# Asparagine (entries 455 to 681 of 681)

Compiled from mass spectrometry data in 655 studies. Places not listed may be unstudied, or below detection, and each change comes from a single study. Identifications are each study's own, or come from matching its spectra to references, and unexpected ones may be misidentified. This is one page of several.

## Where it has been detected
- flower (Vitex negundo) | 1 study
- stem (Vitex negundo) | 1 study
- leaf (Vitex negundo) | 1 study
- berry (Vitis vinifera) | 1 study
- cane (Vitis vinifera) | 1 study
- leaf (Vitis vinifera) | 1 study
- leaf (Zea mays) | 1 study
- rhizosphere soil (microbial community with Toona sinensis) | 1 study
- rhizosphere soil (microbial community with Vernicia fordii) | 1 study
- rhizosphere soil (microbial community with Cornus wilsoniana) | 1 study
- agricultural soil (microbial community) | 1 study
- fermented mung bean sour liquid (microbial community with Vigna radiata) | 1 study
- pasture forage (microbial community) | 1 study
- compost (microbial community) | 1 study
- forest soil (microbial community) | 1 study
- hindgut (microbial community with Apis mellifera) | 1 study
- compost (microbial community with Agaricus bisporus) | 1 study
- fermented soybean (microbial community with Glycine max) | 1 study
- hot spring microbial mat (microbial community) | 1 study
- supragingival dental plaque (microbial community with Homo sapiens) | 1 study
- hindgut (microbial community with Bombus terrestris) | 1 study
- rhizosphere soil (microbial community with Glycine max) | 1 study

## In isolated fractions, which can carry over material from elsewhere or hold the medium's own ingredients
- cultured cells, culture medium (Saccharomyces cerevisiae) | 2 studies
- cell suspension culture, soluble fraction (Arabidopsis thaliana) | 1 study
- leaf surface, surface wash (Arabidopsis thaliana) | 1 study
- cultured cells, culture medium (Aspergillus fumigatus) | 1 study
- cultured cells, culture medium (Bacillus sp. HC-1) | 1 study
- cultured cells, culture medium (Bacillus subtilis) | 1 study
- duodenum, mucus (Camelus bactrianus) | 1 study
- jejunum, mucus (Camelus bactrianus) | 1 study
- ileum, mucus (Camelus bactrianus) | 1 study
- cultured cells, culture medium (Enterococcus faecalis) | 1 study
- cultured cells, culture medium (Enterococcus faecium) | 1 study
- cultured cells, culture medium (Escherichia coli) | 1 study
- root, root exudates (Galium mollugo) | 1 study
- root, root exudates (Galium verum) | 1 study
- cultured cells, culture medium (Gordonia sp. HAEJ-1) | 1 study
- seawater, dissolved metabolites (Gorgonia ventalina) | 1 study
- glioblastoma stem cells, culture medium (Homo sapiens) | 1 study
- glioblastoma stem cells, culture medium (Homo sapiens with Rattus norvegicus) | 1 study
- HCE-T cells, culture medium (Homo sapiens) | 1 study
- red blood cells, erythrocytes (Homo sapiens) | 1 study
- leaf, apoplast (Hordeum vulgare) | 1 study
- leaf, apoplast (Hordeum vulgare with Xanthomonas translucens) | 1 study
- cultured cells, culture medium (Klebsiella aerogenes) | 1 study
- cultured cells, culture medium (Lacticaseibacillus rhamnosus) | 1 study
- cultured cells, culture medium (Lactiplantibacillus plantarum) | 1 study
- leaf surface, surface exudates (Lactuca sativa with Escherichia coli) | 1 study
- cultured cells, culture medium (Leucobacter sp. HA-1 with Bacillus sp. HC-1) | 1 study
- cultured cells, culture medium (Leucobacter sp. HA-1 with Gordonia sp. HAEJ-1) | 1 study
- cultured cells, culture medium (Limosilactobacillus fermentum) | 1 study
- bone marrow, blood plasma (Macaca mulatta with Plasmodium knowlesi) | 1 study
- cultured cells, culture medium (Marinobacter adhaerens) | 1 study
- cultured cells, culture medium (Morganella morganii) | 1 study
- proximal colon, mucus (Mus musculus) | 1 study
- mid colon, mucus (Mus musculus) | 1 study
- bone marrow-derived macrophages, culture medium (Mus musculus) | 1 study
- MSIE cells, culture medium (Mus musculus) | 1 study
- mammary epithelial organoids, culture medium (Mus musculus) | 1 study
- mammary gland, culture medium (Mus musculus) | 1 study
- adipocytes differentiated from stromal vascular cells, culture medium (Mus musculus) | 1 study
- seawater, dissolved metabolites (Plexaura homomalla) | 1 study
- seawater, dissolved metabolites (Porites astreoides) | 1 study
- cultured cells, culture medium (Providencia stuartii) | 1 study
- seawater, dissolved metabolites (Pseudodiploria strigosa) | 1 study
- seawater, dissolved metabolites (Ramicrusta textilis) | 1 study
- brain organoids, culture medium (Rattus norvegicus) | 1 study
- cultured cells, culture medium (Rhizopus microsporus) | 1 study
- cultured cells, culture medium (Saccharomyces cerevisiae with Weissella confusa) | 1 study
- seawater, dissolved metabolites (Siderastrea siderea) | 1 study
- cultured cells, culture medium (Staphylococcus aureus) | 1 study
- cultured cells, culture medium (Streptomyces sp. HU2014) | 1 study
- cultured cells, culture medium (Thalassiosira pseudonana) | 1 study
- cultured cells, culture medium (Thalassiosira pseudonana with Ruegeria pomeroyi) | 1 study
- cultured cells, culture medium (Thalassiosira pseudonana with Stenotrophomonas sp. SKA14) | 1 study
- cultured cells, culture medium (Thalassiosira pseudonana with Polaribacter dokdonensis) | 1 study
- cultured cells, culture medium (Trypanosoma congolense) | 1 study
- culture medium (Trypanosoma congolense) | 1 study
- cultured cells, culture medium (Weissella confusa) | 1 study
- seawater, dissolved fraction (microbial community) | 1 study
- cultured cells, culture medium (microbial community) | 1 study
- gut microbiome culture, culture medium (microbial community) | 1 study
- seawater, dissolved metabolites (microbial community) | 1 study
- biological soil crust, soil water (microbial community) | 1 study
- coral reef seawater, dissolved organic matter (microbial community) | 1 study

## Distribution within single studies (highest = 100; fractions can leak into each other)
- Vitex negundo: stem 100, flower 42, leaf 27

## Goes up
- 50 g whey protein vs water drink, 60 min after drinking — blood plasma of overweight women with prediabetes — 1.9× (n=24)
- 50 g whey protein vs water drink, 120 min after drinking — blood plasma of overweight women with prediabetes — 1.7× (n=23)
- 60 min after 50 g whey protein vs fasted baseline — blood plasma of overweight women with prediabetes — 1.9× (n=24)
- SARS-CoV-2 (24 h) vs mock — human Calu-3 lung adenocarcinoma cells — 2× (n=4)
- 10 µM niclosamide vs DMSO vehicle, both SARS-CoV-2-infected (24 h) — human Calu-3 lung adenocarcinoma cells — 1.8× (n=4)
- 48 h activation vs naive (0 h) — splenic CD8+ T cells from 8-week-old C57BL/6J mice, cultured in vitro — 1.8× (n=3)
- day 6 stationary phase vs exponential growth, control — Saccharomyces cerevisiae cells expressing analog-sensitive PKA — 45× (n=4)
- 1 mM L-asparagine vs unsupplemented, both ASN2 deletion — Candida glabrata cells cultured in DMEM for 3 h — 2.3× (n=6)
- confrontation culture with fungal pathogen vs KH13 grown alone — mycelium of Streptomyces strain KH13 (Streptomyces virginiae) scraped from CPDA plates — 2.9× (n=3)
- 48 h vs 24 h after inoculation (after glucose depletion), ATG1-complemented strain — Candida albicans cells grown in YPD batch culture — 5× (n=3)
- 72 h vs 24 h after inoculation (after glucose depletion), ATG1-complemented strain — Candida albicans cells grown in YPD batch culture — 4.2× (n=3)
- pooled human serum (2 h) vs RPMI 1640 medium, strain AJ218 — cells of Klebsiella pneumoniae clinical isolate AJ218 — 2.1× (n=6)
- strain KPC2 vs strain AJ218, both in RPMI 1640 medium — cells of Klebsiella pneumoniae clinical isolate KPC2 vs cells of Klebsiella pneumoniae clinical isolate AJ218 — 3.9× (n=6)
- 60 PSU vs 35 PSU salinity (24 h) — cells of Phaeodactylum tricornutum CCMP 2561 cultures — 8.8× (n=5)
- 60 PSU vs 35 PSU salinity (24 h) — cells of Thalassiosira pseudonana CCMP 1335 cultures — 3.3× (n=5)
- 60 PSU vs 35 PSU salinity (96 h) — cells of Thalassiosira pseudonana CCMP 1335 cultures — 1.8× (n=4)
- micrococcin P1 plasmid pD4-19 vs plasmid-free — Staphylococcus aureus RN4220 cells grown 5 h in basic medium — 2.1× (n=3)
- cobalamin limitation vs cobalamin replete, both under low light — cultures of the diatom Thalassiosira pseudonana CCMP1335 — 1.6× (n=3)
- cobalamin limitation vs cobalamin replete, both under saturating light — cultures of the diatom Thalassiosira pseudonana CCMP1335 — 1.9× (n=3)
- cobalamin limitation vs cobalamin replete, both at low light — cells of the diatom Navicula (Fistulifera) pelliculosa CCMP 543 filtered from exponential-phase cultures — 2× (n=3)
- cobalamin limitation vs cobalamin replete, both at saturating light — cells of the diatom Navicula (Fistulifera) pelliculosa CCMP 543 filtered from exponential-phase cultures — 1.7× (n=3)
- 70 vs 30 days after pollination — embryos of developing Juglans mandshurica fruit — 32× (n=3)
- 90 vs 30 days after pollination — embryos of developing Juglans mandshurica fruit — 5.7× (n=3)
- DSS-induced colitis vs untreated control — feces of adult C57BL/6J mice — 4.2× (n=8)
- antibiotic cocktail (3 days) vs untreated — faeces of 8-week-old male C57BL/6 mice — 2.6× (n=38)
- sulfasalazine 500 mg/kg vs vehicle, both with 3% DSS colitis — feces of male BALB/c mice — 4.2× (n=8)
- PCOS model (high-fat diet + DHEA) vs normal chow + vehicle — feces of female C57BL/6 mice — 3× (n=6)
- inflammatory bowel disease vs healthy controls — human feces — 3.8× (n=43)
- antibiotic treatment vs untreated — feces of female C57BL/6J mice — 14× (n=8)
- white vs full red stage, FaCMT3 mutant fruit — fruit of cultivated strawberry (Fragaria x ananassa 'Benihoppe') — 1.9× (n=6)
- 250 vs 0 kg N/ha applied nitrogen, ADAS Rosemaund 2014 — groats of field-grown oat (Avena sativa) cultivars Balado, Gerald, Mascani and Tardis — 1.5× (n=7)
- 280 vs 0 kg N/ha applied nitrogen, ADAS Rosemaund 2015 — groats of field-grown oat (Avena sativa) cultivars Balado, Gerald, Mascani and Tardis — 1.9× (n=11)
- 200 vs 0 kg N/ha applied nitrogen, Lydbury North 2014 — groats of field-grown oat (Avena sativa) cultivars Balado, Gerald, Mascani and Tardis — 2× (n=12)
- grown at Gatersleben vs grown at Hohenheim (same 40 varieties) — flour milled from grain of 40 old and modern Triticum aestivum winter wheat varieties — 2.7× (n=40)
- hyperandrogenic PCOS vs normo-androgenic PCOS — granulosa cells from human ovarian follicles collected at oocyte retrieval — 1.5× (n=13)
- BeeCom lacking Snodgrassella vs full BeeCom — hindguts of gnotobiotic Apis mellifera carnica worker bees — 1.9× (n=13)
- DHT treatment vs control — human KGN granulosa-like cells — 2.5× (n=6)
- SLC1A5 overexpression vs control — human KGN granulosa-like cells — 1.8× (n=6)
- Zymoseptoria tritici inoculated vs mock-inoculated, 3 days after inoculation — third leaves of Triticum aestivum cv. Alixan plants — 13× (n=9)
- 56 days (pod filling) vs 42 days (flowering), uninoculated — youngest fully developed leaves of pea (Pisum sativum cv. Finale) plants grown under phosphate deficiency — 1.6× (n=6)
- Btg2 knockout vs wild type, both after hepatic ischemia-reperfusion — liver of mice after hepatic ischemia-reperfusion — 1.5× (n=5)
- tetracycline vs saline — liver of male ICR mice — 2.4× (n=7)
- regressed-tumor residual glands vs healthy wild-type glands — culture medium of mammary gland explants from TetO-cMYC/TetO-Neu/MMTV-rtTA model mice cultured for 8 h — 4.6× (n=3)
- 4-day antibiotics vs untreated, mid colon — mucus layer scraped from the mid colon of mice — 7× (n=8)
- yogurt (fermented) vs non-fermented milk — lyophilized dairy products made from cow's milk — 4.3× (n=5)
- MMD knockout vs non-targeting control — human OVCAR-8 ovarian carcinoma cells — 2.6× (n=3)
- NaCl stress (4 days) vs no salt — roots of hydroponically grown peanut (Arachis hypogaea cv. Luhua 14) seedlings — 19× (n=6)
- prolonged 150 mM NaCl vs water, lhy-10 RNAi line — roots of potted hybrid aspen (Populus tremula × P. tremuloides) plants — 5.6× (n=4)
- prolonged 150 mM NaCl vs water, prr7-5 RNAi line — roots of potted hybrid aspen (Populus tremula × P. tremuloides) plants — 4.1× (n=4)
- vegetable cultivar TongCanXian No.7 vs grain cultivar QiDou No.2, both at 30 days after anthesis — developing seeds of Vicia faba — 1.9× (n=6)
- 28 vs 14 days after flowering, cultivar Nongken 58 — developing grains of field-grown Oryza sativa — 1.6× (n=4)
- 28 vs 14 days after flowering, cultivar Qingfengai — developing grains of field-grown Oryza sativa — 2× (n=4)
- 27 h vs 15 h imbibition, Col seeds — non-dormant imbibed seeds of Arabidopsis thaliana — 2.1× (n=3)
- 27 h vs 15 h imbibition, Cvi seeds — non-dormant imbibed seeds of Arabidopsis thaliana — 8.1× (n=3)
- ahp2,3,5 triple mutant vs wild type, without NaCl — whole 11-day-old Arabidopsis thaliana seedlings grown on agar plates — 7.9× (n=3)
- arr1,10,12 triple mutant vs wild type, without NaCl — whole 11-day-old Arabidopsis thaliana seedlings grown on agar plates — 12× (n=3)
- ahp2,3,5 triple mutant vs wild type, both 200 mM NaCl for 24 h — whole 11-day-old Arabidopsis thaliana seedlings grown on agar plates — 8.7× (n=3)
- arr1,10,12 triple mutant vs wild type, both 200 mM NaCl for 24 h — whole 11-day-old Arabidopsis thaliana seedlings grown on agar plates — 13× (n=3)
- heat 45 °C for 5 h vs unstressed control — whole 11-day-old Arabidopsis thaliana Col-0 seedlings grown on agar plates — 1.5× (n=3)
- primed heat (38 °C then 45 °C) vs unstressed control — whole 11-day-old Arabidopsis thaliana Col-0 seedlings grown on agar plates — 2.5× (n=3)
- gonadotropin-treated idiopathic hypogonadotropic hypogonadism vs healthy — seminal plasma of men — 1.9× (n=13)
- NaCl up to 150 mM vs no added salt — shoots of Lotus burttii B303 plants — 3.9× (n=6)
- NaCl up to 150 mM vs no added salt — shoots of Lotus creticus plants — 9.9× (n=6)
- NaCl up to 150 mM vs no added salt — shoots of Lotus filicaulis plants — 6× (n=6)
- gradual NaCl stress up to 150 mM vs control — shoots of Lotus japonicus MG-20 plants — 3.3× (n=6)
- gradual NaCl stress up to 150 mM vs control — shoots of Lotus tenuis var. La Esmeralda plants — 3× (n=6)
- 6 days of water withholding vs well watered, wild type — shoots of 4-week-old soil-grown Arabidopsis thaliana plants — 2.2× (n=5)
- gradual acclimation to 50 mM NaCl vs no salt — shoots of 28-day-old soil-grown Lotus japonicus Gifu plants — 1.9× (n=7)
- CE3130 scion vs CE3027 scion, both on CE3027 rootstock — tubers of greenhouse-grown diploid potato lines — 2.7× (n=5)

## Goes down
- fresh PAH spike (phenanthrene, pyrene, benzo(a)pyrene; 100 d) vs unspiked soil — agricultural silty clay loam soil from a site with long-term PAH exposure, incubated 100 days in a greenhouse — 1.6× (n=4)
- adenine-induced chronic kidney disease (0.2% adenine diet, 6 weeks) vs normal diet — blood plasma of adult female C57BL/6 mice — 3.2× (n=6)
- control purified diet vs chow, at baseline (0 h) — blood serum of mice — 1.8× (n=5)
- 1 h after alpelisib vs baseline, on chow — blood serum of mice — 1.7× (n=5)
- 14-day nutrient starvation vs 24 h growth, wild type — Chlamydomonas reinhardtii cells — 2.4× (n=5)
- 14-day nutrient starvation vs 24 h growth, vip1-1 mutant — Chlamydomonas reinhardtii cells — 9× (n=5)
- vip1-1 mutant vs wild type, both after 14-day nutrient starvation — Chlamydomonas reinhardtii cells — 2.7× (n=5)
- 80 µmol/L gadolinium (8 days) vs normal medium — Euglena gracilis cultured cells — 3.4× (n=3)
- PKA inhibited vs control, day 1 of stationary-phase culture — Saccharomyces cerevisiae cells expressing analog-sensitive PKA — 5.1× (n=4)
- 12 h after re-feeding vs day 6 stationary phase, control — Saccharomyces cerevisiae cells expressing analog-sensitive PKA — 24× (n=4)
- ASN2 deletion vs wild type, both 3 h in DMEM — Candida glabrata cells incubated in DMEM — 6× (n=6)
- ASN2 deletion vs wild type — Candida glabrata cells cultured in DMEM for 3 h — 3.1× (n=6)
- atg1Δ vs ATG1-complemented, 48 h after inoculation — Candida albicans cells grown in YPD batch culture — 2.2× (n=3)
- atg1Δ vs ATG1-complemented, 72 h after inoculation — Candida albicans cells grown in YPD batch culture — 2.8× (n=3)
- nitrogen stress vs nutrient replete — cultured cells of the coccolithophore Gephyrocapsa oceanica RCC1303 — 2.5× (n=3)
- human serum vs RPMI medium — Staphylococcus aureus strain BPH2819 cells — 3.1× (n=6)
- human serum vs RPMI medium — Staphylococcus aureus strain BPH2900 cells — 2.2× (n=6)
- human serum vs RPMI medium — Staphylococcus aureus strain BPH2947 cells — 2.4× (n=6)
- pooled human serum vs RPMI 1640 medium — cells of Streptococcus pyogenes strain HKU419 (M1T1) — 7.2× (n=6)
- pooled human serum vs RPMI 1640 medium — cells of Streptococcus pyogenes strain 5448 (M1T1) — 7× (n=6)
- pooled human serum vs RPMI 1640 medium — cells of Streptococcus pyogenes strain PS006 (M28) — 1.5× (n=6)
- pooled human serum vs RPMI 1640 medium — cells of Streptococcus pyogenes strain PS003 (M77) — 8.8× (n=6)
- pooled human serum vs RPMI 1640 medium — cells of Streptococcus pyogenes strain SP444 (M4) — 1.6× (n=6)
- stationary phase (1 d) vs exponential phase, on glucose — Escherichia coli K-12 cells grown in shake flasks — 1.6× (n=3)
- stationary phase (3 d) vs exponential phase, on glucose — Escherichia coli K-12 cells grown in shake flasks — 5.8× (n=3)
- adapted citZ mutant vs initial transformant, both carrying pD4-19 — Staphylococcus aureus RN4220 cells grown 5 h in basic medium — 2.8× (n=3)
- saturating light vs low light, both cobalamin replete — cells of the diatom Navicula (Fistulifera) pelliculosa CCMP 543 filtered from exponential-phase cultures — 1.7× (n=3)
- low-virulent vs high-virulent clinical strains — cells of clinical Acinetobacter baumannii isolates grown in LB medium to OD600 1.0 — 2.4× (n=10)
- E. coli-conditioned vs fresh DMEM/F12 medium — DMEM/F12 culture medium — 19× (n=5)
- 22-24 h vs 4-6 h after laying, dsGFP control embryos — embryos laid by blood-fed Anopheles gambiae females — 1.9× (n=3)
- 36-38 h vs 4-6 h after laying, dsGFP control embryos — embryos laid by blood-fed Anopheles gambiae females — 3.4× (n=3)
- podophyllotoxin vs control — colonic feces of Sprague-Dawley rats — 10× (n=7)
- bacterial colonization vs germ-free, at 9 weeks — feces of gnotobiotic C57BL/6J mice — 49× (n=4)
- bacteria plus yeast colonization vs germ-free, at 9 weeks — feces of gnotobiotic C57BL/6J mice — 35× (n=4)
- bacteria plus yeasts vs yeasts alone, at 4 weeks — feces of gnotobiotic C57BL/6J mice — 8.7× (n=3)
- Yulin Tong Bu formula vs no treatment, both in PCOS model mice — feces of female C57BL/6 mice — 2.2× (n=6)
- colonized with full BeeCom vs microbiota-deprived — hindguts of gnotobiotic Apis mellifera carnica worker bees — 3.1× (n=10)
- dietary Cetobacterium somerae LY-01 vs none, both on a high-fat diet — intestinal contents of largemouth bass (Micropterus salmoides) — 2× (n=6)
- unilateral ureteral obstruction (14 days) vs sham, proximal tubule Insig1 knockout — left kidneys of male C57BL/6J mice — 2.9× (n=5)
- Streptococcus pneumoniae hindbrain infection (24 h) vs mock injection — whole zebrafish (Danio rerio) larvae at 3 dpf — 1.7× (n=12)
- low potassium (2 weeks) vs normal potassium, barren-tolerant ecotype GS2 — leaves of wild soybean (Glycine soja) seedlings — 2.1× (n=4)
- ecotype GS2 vs ecotype GS1, both with normal potassium — leaves of wild soybean (Glycine soja) seedlings — 3.7× (n=4)
- ecotype GS2 vs ecotype GS1, both under low potassium stress — leaves of wild soybean (Glycine soja) seedlings — 18× (n=4)
- 48 h re-watering vs 96 h PEG-6000 osmotic stress — leaves of Zea mays B73 seedlings — 2.6× (n=3)
- virulent Psm ES4326 vs mock infiltration (48 h), local leaves — infiltrated local rosette leaves of 4-5-week-old Arabidopsis thaliana Col-0 plants — 1.6× (n=6)
- esca scorched leaves vs healthy vines — leaves of field-grown Vitis vinifera 'Malvasia Fina' vines — 2.2× (n=6)
- esca scorched vs chlorotic leaves — leaves of field-grown Vitis vinifera 'Malvasia Fina' vines — 2.2× (n=6)
- enolase (los2) mutant vs wild type — mature rosette leaves of 35-day-old Arabidopsis thaliana Col-0 plants grown in short days — 15× (n=6)
- rhamnolipid Rh-Est-C12 vs mock spray, both inoculated with Z. tritici, 5 days after treatment — third leaves of Triticum aestivum cv. Alixan plants — 5.5× (n=9)
- complete medium vs medium lacking all essential amino acids (6 h) — primary mammary epithelial cells of dairy cows expanded in culture — 2.4× (n=6)
- 6 months vs 0 months of storage at 2 °C, cultivar Yanlong — kernels of Chinese chestnut (Castanea mollissima) nuts stored at 2 °C — 1.5× (n=3)
- 6 months vs 0 months of storage at 2 °C, cultivar Yanshanzaofeng — kernels of Chinese chestnut (Castanea mollissima) nuts stored at 2 °C — 2.1× (n=3)
- pollinated vs unpollinated, 2 days after anthesis, wild type — ovaries of Solanum lycopersicum cv. Micro-Tom plants — 3.1× (n=6)
- procera mutant vs wild type, unpollinated, 2 days after anthesis — ovaries of Solanum lycopersicum cv. Micro-Tom plants — 3.4× (n=6)
- Prunus mume rootstock vs Prunus persica rootstock — root graft interface of Prunus mume 'Longyan' grafted plants — 2.8× (n=6)
- 2-day recovery after heat vs unstressed control — whole 11-day-old Arabidopsis thaliana Col-0 seedlings grown on agar plates — 3.7× (n=3)
- gradual acclimation to 150 mM NaCl vs no salt — shoots of 28-day-old soil-grown Lotus japonicus Gifu plants — 7.2× (n=7)
- NaCl stepwise to 100 mM vs no salt — shoots of soil-grown Lotus japonicus Gifu plants at 28 days — 4.4× (n=6)
- NaCl stepwise to 150 mM vs no salt — shoots of soil-grown Lotus japonicus Gifu plants at 28 days — 15× (n=6)
- 50 mM NaCl from germination vs no salt — shoots of soil-grown Lotus japonicus Gifu plants at 28 days — 6.1× (n=6)
- deoxynivalenol vs water mock at 24 h, parent line CM — treated spikelets with rachis from flowering ears of Triticum aestivum — 1.5× (n=5)
- sonication 45 min at 20 °C vs no sonication — tempe made from Glycine max soybeans fermented with a Rhizopus starter — 1.8× (n=3)
- Giardiavirus-infected vs GLV-free WB trophozoites — Giardia duodenalis trophozoites — 2.6× (n=3)
- late-maturing CE3027 vs early-maturing CE3130, both not grafted — tubers of greenhouse-grown diploid potato lines — 3.4× (n=5)
- CE3027 scion vs CE3130 scion, both on CE3130 rootstock — tubers of greenhouse-grown diploid potato lines — 2.6× (n=5)

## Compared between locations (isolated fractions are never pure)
- colonic vs duodenal contents, control mice — Mus musculus — 16× lower (n=6)
- flower vs stem — Vitex negundo — 2× lower (n=3)
- flower vs leaf — Vitex negundo — 1.6× higher (n=3)
- liver vs dorsal skin, both after ethanol alone — Mus musculus — 2.6× lower (n=3)
- red blood cell fraction vs plasma — Homo sapiens — 1.6× higher (n=4)
- renal medulla vs renal cortex, wild type — Mus musculus — 1.9× lower (n=11)
- stem vs leaf — Vitex negundo — 3.3× higher (n=3)